**PE 18:1_20:3**

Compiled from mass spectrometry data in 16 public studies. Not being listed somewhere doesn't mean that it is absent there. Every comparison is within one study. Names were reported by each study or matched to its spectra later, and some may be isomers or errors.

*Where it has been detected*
HCT116 cells (Homo sapiens); 1 study
HEK293T cells (Homo sapiens); 1 study
iPSC-derived brain organoids (Homo sapiens); 1 study
LIM1215 cells (Homo sapiens); 1 study
NCI-H460 cells (Homo sapiens); 1 study
HEC-1-B cells (Homo sapiens); 1 study
N/TERT-1 cells (Homo sapiens); 1 study
HepG2 cells (Homo sapiens); 1 study
OVCAR-8 cells (Homo sapiens); 1 study
PANC-1 cells (Homo sapiens); 1 study
SW1990 cells (Homo sapiens); 1 study
cancer-associated adipocytes (Mus musculus); 1 study
skin wound (Mus musculus); 1 study
C2C12 cells (Mus musculus); 1 study
milk (Mus musculus); 1 study
heart (Mus musculus); 1 study
kidney (Mus musculus); 1 study

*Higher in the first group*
Rhein hydrogel vs vehicle — biofilm-infected diabetic skin wound tissue of C57BL/6J mice — 1.9x (n=3)

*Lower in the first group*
palmitate (0.25 mM, 24 h) vs untreated — human HepG2 hepatoma cells — 1.6x (n=3)